**Polar metabolites in proliferating axenic Leishmania lainsoni amastigotes**

Amastigotes are the stage that lives inside host macrophages. Here they were grown axenically, without host cells, in acidic M199-based medium (pH 5.5) at 34 °C to mimic the phagolysosome. Cells in exponential growth were extracted at a fixed cell number and analysed by HILIC LC-MS in positive ion mode. The line is an EGFP-tagged clone of a L. lainsoni clinical isolate.

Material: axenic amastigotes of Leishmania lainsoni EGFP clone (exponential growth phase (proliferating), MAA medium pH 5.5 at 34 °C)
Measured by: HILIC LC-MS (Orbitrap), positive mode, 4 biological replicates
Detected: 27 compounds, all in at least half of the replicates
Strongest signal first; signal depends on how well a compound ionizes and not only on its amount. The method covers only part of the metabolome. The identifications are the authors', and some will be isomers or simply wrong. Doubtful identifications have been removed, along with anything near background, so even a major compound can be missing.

Proline
Glutamic acid
Leucine
Alanine
Glutamine
Valine
Betaine
Choline
Threonine
Serine
Phenylalanine
Glycine
Tyrosine
Methionine
Carnitine
gamma-Glu-Cys
Hypoxanthine
GABA
Creatinine
N-Acetylornithine
Guanine
5'-Methylthioadenosine
Adenosine
Xanthine
Cytosine
Guanosine
Inosine

Proline and glutamate give the largest signals, followed by leucine, alanine, glutamine, valine and the osmolyte betaine. Nucleosides, including guanosine and inosine, are near the bottom.